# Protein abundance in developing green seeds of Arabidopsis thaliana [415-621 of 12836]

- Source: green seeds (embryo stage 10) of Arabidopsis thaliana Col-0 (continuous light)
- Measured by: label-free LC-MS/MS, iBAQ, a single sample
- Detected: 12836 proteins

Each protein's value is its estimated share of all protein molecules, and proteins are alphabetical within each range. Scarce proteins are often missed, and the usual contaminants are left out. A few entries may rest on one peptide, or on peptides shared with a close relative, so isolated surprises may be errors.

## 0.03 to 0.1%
Gene,Accession,Name
4CLL4,P0C5B6,OPC-6:CoA ligase
ACBP6,P57752,Acyl-CoA-binding domain-containing protein 6
ACP5,O04652,"Acyl carrier protein 5, chloroplastic"
ACT2,Q96292,Actin-2
ACX4,Q96329,"Acyl-coenzyme A oxidase 4, peroxisomal"
ADH1,P06525,Alcohol dehydrogenase class-P
AGO4,Q9ZVD5,Protein argonaute 4
AGP31,Q9FZA2,Non-classical arabinogalactan protein 31
AGT2,Q940M2,"Alanine--glyoxylate aminotransferase 2 homolog 1, mitochondrial"
AGT3,Q94AL9,"Alanine--glyoxylate aminotransferase 2 homolog 2, mitochondrial"
AHL,Q38945,"3',5'-bisphosphate nucleotidase AHL"
AIR12,Q94BT2,Auxin-induced in root cultures protein 12
AKR2B,Q29Q26,Ankyrin repeat domain-containing protein 2B
ALDH11A3,Q1WIQ6,NADP-dependent glyceraldehyde-3-phosphate dehydrogenase
ASP1,P46643,"Aspartate aminotransferase, mitochondrial"
At1g09640,O04487,Probable elongation factor 1-gamma 1
At1g12230,AT1G12230,transaldolase
At1g14930,AT1G14930,(thale cress) hypothetical protein
At1g15320,AT1G15320,Seed dormancy control protein
At1g19320,AT1G19320,Pathogenesis-related thaumatin superfamily protein
At1g21900,Q8RWM6,Transmembrane emp24 domain-containing protein p24delta5
At1g51060,Q9C681,Probable histone H2A.1
At1g54690,Q9S9K7,Probable histone H2AXb
At1g56100,AT1G56100,Plant invertase/pectin methylesterase inhibitor superfamily protein
At1g56190,P50318,"Phosphoglycerate kinase 2, chloroplastic"
At1g62080,O04575,UPF0540 protein At1g62080
At1g62640,P49243,"Beta-ketoacyl-[acyl-carrier-protein] synthase III, chloroplastic"
At1g71250,Q9FVV1,GDSL esterase/lipase At1g71250
At1g71691,Q9SF78,GDSL esterase/lipase At1g71691
At2g03510,AT2G03510,Expressed protein
At2g24420,AT2G24420,AT2G24420 protein
At2g28790,AT2G28790,Pathogenesis-related thaumatin superfamily protein
At2g30620,P26569,Histone H1.2
At2g31390,Q9SID0,Probable fructokinase-1
At2g34250,AT2G34250,AT2G34250 protein
At2g38870,AT2G38870,Protease inhibitor
At2g47710,AT2G47710,Adenine nucleotide alpha hydrolases-like superfamily protein
At3g03270,AT3G03270,(thale cress) hypothetical protein
At3g05600,AT3G05600,soluble epoxide hydrolase
At3g07680,Q9S7M9,Transmembrane emp24 domain-containing protein p24beta2
At3g08030,AT3G08030,Uncharacterized protein At3g08030
At3g11780,AT3G11780,MD-2-related lipid recognition domain-containing protein / ML domain-containing protein
At3g12390,Q9LHG9,Nascent polypeptide-associated complex subunit alpha-like protein 1
At3g12800,Q9LTV6,"Peroxisomal 2,4-dienoyl-CoA reductase [(3E)-enoyl-CoA-producing]"
At3g17520,AT3G17520,Late embryogenesis abundant protein (LEA) family protein
At3g17940,AT3G17940,Aldose 1-epimerase
At3g22845,Q9LIL4,Transmembrane emp24 domain-containing protein p24beta3
At3g47070,AT3G47070,Uncharacterized protein At3g47070
At3g52550,AT3G52550,Uncharacterized protein
At3g58610,Q05758,"Ketol-acid reductoisomerase, chloroplastic"
At3g63040,AT3G63040,(thale cress) hypothetical protein
At4g15750,AT4G15750,(thale cress) hypothetical protein
At4g22670,Q93YR3,FAM10 family protein At4g22670
At4g31340,AT4G31340,Uncharacterized protein At4g31340
At4g31480,Q9SV21,Coatomer subunit beta-1
At4g36195,AT4G36195,Prolyl carboxypeptidase like protein
At5g05010,Q93Y22,Coatomer subunit delta
At5g11200,AT5G11200,RNA helicase
At5g13980,Q8LPJ3,Probable alpha-mannosidase At5g13980
At5g28840,Q93VR3,"GDP-mannose 3,5-epimerase"
At5g44720,AT5G44720,(thale cress) hypothetical protein
At5g47030,Q96252,"ATP synthase subunit delta', mitochondrial"
At5g60460,AT5G60460,Protein transport protein Sec61 subunit beta
At5g63240,AT5G63240,X8 domain-containing protein
ATJ3,Q94AW8,Chaperone protein dnaJ 3
ATTI2,O22866,Defensin-like protein 193
AVP1,P31414,Pyrophosphate-energized vacuolar membrane proton pump 1
BAN,Q9SEV0,Anthocyanidin reductase
BCCP1,Q42533,"Biotin carboxyl carrier protein of acetyl-CoA carboxylase 1, chloroplastic"
BGLU15,O64879,Beta-glucosidase 15
BTR1,Q9LZ82,Protein BTR1
CAT1,Q96528,Catalase-1
ChlADR1,Q9FZ42,"NADPH-dependent aldehyde reductase 1, chloroplastic"
COX6B-1,Q9S7L9,Cytochrome c oxidase subunit 6b-1
CP31A,Q04836,"31 kDa ribonucleoprotein, chloroplastic"
CPN10,P34893,"10 kDa chaperonin, mitochondrial"
CPN60A1,P21238,"Chaperonin 60 subunit alpha 1, chloroplastic"
CPN60B1,P21240,"Chaperonin 60 subunit beta 1, chloroplastic"
CSD3,Q9FK60,Superoxide dismutase [Cu-Zn] 3
CSE,Q9C942,Caffeoylshikimate esterase
CSY2,Q9LXS6,"Citrate synthase 2, peroxisomal"
CYCLASE1,Q93V74,Cyclase-like protein 1
CYP20-3,P34791,"Peptidyl-prolyl cis-trans isomerase CYP20-3, chloroplastic"
CYP75B1,Q9SD85,Flavonoid 3'-monooxygenase
CYTC-1,O23138,Cytochrome c-1
DAP,Q93ZN9,"LL-diaminopimelate aminotransferase, chloroplastic"
DIM,Q39085,Delta(24)-sterol reductase
DTC,Q9C5M0,Mitochondrial dicarboxylate/tricarboxylate transporter DTC
ECR,Q9M2U2,Very-long-chain enoyl-CoA reductase
ELF5A-3,Q9C505,Eukaryotic translation initiation factor 5A-3
ENODL3,F4JL85,Early nodulin-like protein 3
ERD14,P42763,Dehydrin ERD14
EXLA1,Q9LZT4,Expansin-like A1
FAB2,O22832,"Stearoyl-[acyl-carrier-protein] 9-desaturase 7, chloroplastic"
FAP3,Q9C8L2,"Fatty-acid-binding protein 3, chloroplastic"
FATA,Q42561,"Oleoyl-acyl carrier protein thioesterase 1, chloroplastic"
FKBP15-2,Q38936,Peptidyl-prolyl cis-trans isomerase FKBP15-2
FKBP62,Q38931,Peptidyl-prolyl cis-trans isomerase FKBP62
FLA10,Q9LZX4,Fasciclin-like arabinogalactan protein 10
FLR1,Q9LH52,Leucine-rich repeat protein FLOR 1
FT,Q9SXZ2,Protein FLOWERING LOCUS T
FTSH1,Q39102,"ATP-dependent zinc metalloprotease FTSH 1, chloroplastic"
FTSH2,O80860,"ATP-dependent zinc metalloprotease FTSH 2, chloroplastic"
GAMMACA2,Q9C6B3,"Gamma carbonic anhydrase 2, mitochondrial"
GDI1,Q96254,Guanosine nucleotide diphosphate dissociation inhibitor 1
GDI2,O24653,Guanosine nucleotide diphosphate dissociation inhibitor 2
GDPD5,Q9C907,Glycerophosphodiester phosphodiesterase GDPD5
GLY3,Q9C8L4,"Persulfide dioxygenase ETHE1 homolog, mitochondrial"
GPX6,O48646,"Probable phospholipid hydroperoxide glutathione peroxidase 6, mitochondrial"
HIRD11,Q9SLJ2,Dehydrin HIRD11
HPAT1,Q8W4E6,Hydroxyproline O-arabinosyltransferase 1
HSP70-14,Q9S7C0,Heat shock 70 kDa protein 14
HSP70-2,P22954,Heat shock 70 kDa protein 2
LAP1,P30184,Leucine aminopeptidase 1
LHCB4.1,Q07473,"Chlorophyll a-b binding protein CP29.1, chloroplastic"
LPD1,Q9M5K3,"Dihydrolipoyl dehydrogenase 1, mitochondrial"
LRX3,Q9T0K5,Leucine-rich repeat extensin-like protein 3
LTPG22,Q9M2G1,Non-specific lipid transfer protein GPI-anchored 22
MDAR1,Q9LFA3,"Monodehydroascorbate reductase 1, peroxisomal"
MEE23,O64743,Monolignol oxidoreductase AtBBE-like 15
MFP2,Q9ZPI5,Peroxisomal fatty acid beta-oxidation multifunctional protein MFP2
MPPbeta,Q42290,"Probable mitochondrial-processing peptidase subunit beta, mitochondrial"
MPT3,Q9FMU6,"Mitochondrial phosphate carrier protein 3, mitochondrial"
MRSA2,Q9LY15,Peptide methionine sulfoxide reductase A2
MTHFR1,Q9SE60,Methylenetetrahydrofolate reductase (NADH) 1
NIT1,P32961,Nitrilase 1
NIT2,P32962,Nitrilase 2
OASB,P47999,"Cysteine synthase, chloroplastic/chromoplastic"
OST48,Q944K2,Dolichyl-diphosphooligosaccharide--protein glycosyltransferase 48 kDa subunit
PAB2,P42731,Polyadenylate-binding protein 2
PAE1,O81149,Proteasome subunit alpha type-5-A
PAG1,O23715,Proteasome subunit alpha type-3
PAP6,Q9LW57,"Plastid-lipid-associated protein 6, chloroplastic"
PBD2,O24633,Proteasome subunit beta type-2-B
PBE1,O23717,Proteasome subunit beta type-5-A
PBG1,Q7DLR9,Proteasome subunit beta type-4
PCNA,Q9M7Q7,Proliferating cellular nuclear antigen 1
PDH2,Q38799,"Pyruvate dehydrogenase E1 component subunit beta-1, mitochondrial"
PDIL2-3,O48773,Protein disulfide-isomerase 2-3
PER23,O80912,Peroxidase 23
PER36,Q9SD46,Peroxidase 36
petC,Q9ZR03,"Cytochrome b6-f complex iron-sulfur subunit, chloroplastic"
PFP-ALPHA2,Q9C9K3,Pyrophosphate--fructose 6-phosphate 1-phosphotransferase subunit alpha 2
PGD3,Q9FFR3,"6-phosphogluconate dehydrogenase, decarboxylating 3, chloroplastic"
PGDH1,O49485,"D-3-phosphoglycerate dehydrogenase 1, chloroplastic"
PLDALPHA1,Q38882,Phospholipase D alpha 1
PME16,Q9SKX2,Probable pectinesterase/pectinesterase inhibitor 16
PME58,Q9FJ21,Probable pectinesterase/pectinesterase inhibitor 58
PME6,O49298,Probable pectinesterase/pectinesterase inhibitor 6
PMEI12,Q9FJR5,Pectinesterase inhibitor 12
PNSL5,Q9ASS6,"Photosynthetic NDH subunit of lumenal location 5, chloroplastic"
POP2,Q94CE5,"Gamma-aminobutyrate transaminase POP2, mitochondrial"
PPC2,Q5GM68,Phosphoenolpyruvate carboxylase 2
PSAF,Q9SHE8,"Photosystem I reaction center subunit III, chloroplastic"
psbF,P62095,Cytochrome b559 subunit beta
PYD1,Q9LVI9,"Dihydropyrimidine dehydrogenase (NADP(+)), chloroplastic"
RCA,P10896,"Ribulose bisphosphate carboxylase/oxygenase activase, chloroplastic"
RCCR,Q8LDU4,"Red chlorophyll catabolite reductase, chloroplastic"
RIDA,Q94JQ4,"Reactive Intermediate Deaminase A, chloroplastic"
RPL13AA,Q9SFU1,Large ribosomal subunit protein uL13z
RPL13AB,Q9LRX8,Large ribosomal subunit protein uL13y
RPL19A,Q9SRX2,Large ribosomal subunit protein eL19x
RPL19C,P49693,Large ribosomal subunit protein eL19y
RPL32B,Q9FHG2,Large ribosomal subunit protein eL32y
RPL35AB,Q9FZH0,Large ribosomal subunit protein eL33z
RPL36A,O80929,Large ribosomal subunit protein eL36z
RPL37AC,Q8RXU5,Large ribosomal subunit protein eL43y
RPN11,Q9LT08,26S proteasome non-ATPase regulatory subunit 14 homolog
RPP2B,Q9SLF7,Large ribosomal subunit protein P2y
RPP2C,Q9LH85,Large ribosomal subunit protein P2x
RPS10B,Q9FFS8,Small ribosomal subunit protein eS10y
RPS11C,P42733,Small ribosomal subunit protein uS17x
RPS14A,Q9SIH0,Small ribosomal subunit protein uS11z
RPS15D,Q9FY64,Small ribosomal subunit protein uS19x
RPS16C,Q42340,Small ribosomal subunit protein uS9x
RPS20B,Q9STY6,Small ribosomal subunit protein uS10y
RPS3AA,Q9CAV0,Small ribosomal subunit protein eS1z
RPT1A,Q9SSB5,26S proteasome regulatory subunit 7 homolog A
RPT6A,Q9C5U3,26S proteasome regulatory subunit 8 homolog A
S-ACP-DES1,Q9LF04,"Stearoyl-[acyl-carrier-protein] 9-desaturase 1, chloroplastic"
SAM1,P23686,S-adenosylmethionine synthase 1
SAR1A,O04834,Small COPII coat GTPase SAR1A
SBT1.4,Q9LVJ1,Subtilisin-like protease SBT1.4
SCP2,Q9FMN0,Sterol carrier protein 2
SCPL48,Q56WF8,Serine carboxypeptidase-like 48
SCPL49,P32826,Serine carboxypeptidase-like 49
SDF2,Q93ZE8,Stromal cell-derived factor 2-like protein
SDH1-1,O82663,"Succinate dehydrogenase [ubiquinone] flavoprotein subunit 1, mitochondrial"
SDH6,Q941A6,"Succinate dehydrogenase subunit 6, mitochondrial"
SDRA,Q9S9W2,Short-chain dehydrogenase/reductase SDRA
SEC61G2,AT5G50460,
SFGH,Q8LAS8,S-formylglutathione hydrolase
SOX,Q9S850,Sulfite oxidase
SSU1,Q9ZW85,3-isopropylmalate dehydratase small subunit 1
STR4,Q9M158,"Rhodanese-like domain-containing protein 4, chloroplastic"
TIF3F1,O04202,Eukaryotic translation initiation factor 3 subunit F
TMN12,F4JRE0,Transmembrane 9 superfamily member 12
TMN9,Q9C5N2,Transmembrane 9 superfamily member 9
TSN2,Q9FLT0,Ribonuclease TUDOR 2
TUBA3,AT5G19780,
TUBB4,P24636,Tubulin beta-4 chain
UGD2,Q9LIA8,UDP-glucose 6-dehydrogenase 2
UGT78D1,Q9S9P6,Flavonol-3-O-rhamnosyltransferase
UXS3,Q9FIE8,UDP-glucuronic acid decarboxylase 3
YchF1,Q9SA73,Obg-like ATPase 1

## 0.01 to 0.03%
Gene name,Accession,Name
At2g23120,AT2G23120,Expressed protein
FAD2,P46313,Delta(12)-fatty-acid desaturase